Title: TG 20:4_36:4

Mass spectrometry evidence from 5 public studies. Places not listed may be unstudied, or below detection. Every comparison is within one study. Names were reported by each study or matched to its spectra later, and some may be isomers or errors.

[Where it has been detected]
* N/TERT-1 cells (Homo sapiens)	1 study
* 786-O xenograft tumor (Homo sapiens with Mus musculus)	1 study
* blood serum (Homo sapiens)	1 study
* blood plasma (Homo sapiens)	1 study
* breast cancer cell lines (Homo sapiens)	1 study